# Phospholipids of the crude synaptosomal (P2) fraction from rat brain

The crude synaptosomal fraction (P2) is the pellet from differential centrifugation of brain homogenate. It holds pinched-off nerve terminals along with myelin fragments, mitochondria and other membranes. Lipids from Wistar rat brain P2 were extracted with methyl-tert-butyl ether and measured by direct-infusion mass spectrometry in negative ion mode, which covers glycerophospholipids.

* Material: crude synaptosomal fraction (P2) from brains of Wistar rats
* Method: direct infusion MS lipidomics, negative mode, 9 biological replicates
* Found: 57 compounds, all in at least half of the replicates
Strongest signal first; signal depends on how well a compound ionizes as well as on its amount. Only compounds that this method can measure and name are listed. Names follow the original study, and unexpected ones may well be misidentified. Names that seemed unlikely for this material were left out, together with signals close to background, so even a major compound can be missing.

* PS 18:0_22:6
* PC 16:0_18:1
* PC 16:0_16:0
* PE 18:0_20:4
* PE 18:0_22:6
* PE 18:1_18:1
* PC 18:0_18:1
* PS 18:0_18:1
* PE O-18:1/22:6
* PI 18:0_20:4
* PE O-18:1/20:4
* PE O-16:1/20:4
* PE 18:0_18:1
* PC 16:0_20:4
* PE 18:0_22:4
* PC 18:1_18:1
* PC 18:0_20:4
* PE 18:1_22:6
* PE 16:0_22:6
* PE O-16:1/22:6
* PS 18:0_22:4
* PS 18:0_20:4
* PE 16:0_20:4
* PE 18:1_20:4
* PC 16:0_18:0
* PE 16:0_18:1
* PC 16:0_22:6
* PG 16:0_18:1
* PI 16:0_20:4
* PC 18:1_20:4
* PS 18:1_22:6
* PA 18:0_18:1
* PC 18:0_22:6
* PA 18:0_20:4
* PI 18:1_20:4
* PA 16:0_18:1
* PG 18:1_18:1
* LPE 18:1
* PS 16:0_18:1
* CL 72:7
* PC 18:0_18:2
* PC 16:0_18:2
* PC 18:1_22:6
* LPE 20:4
* PE 18:0_18:2
* CL 72:8
* LPE 22:6
* LPE 18:0
* PI 18:0_22:6
* PS 16:0_22:6
* LPC 16:0
* LPC 18:1
* LPE 16:0
* PE 16:0_18:2
* LPI 18:0
* LPC 22:6
* LPC 20:4 — found in 7 of 9

Species with stearate (18:0) paired with docosahexaenoate (22:6) or arachidonate (20:4) rank near the top across PS, PE and PI, as is typical of neural membranes. Ether-linked PE (plasmalogen) species carrying 22:6 or 20:4 are prominent. Because P2 is a crude fraction, its lipids come partly from myelin and mitochondria as well as from synapses.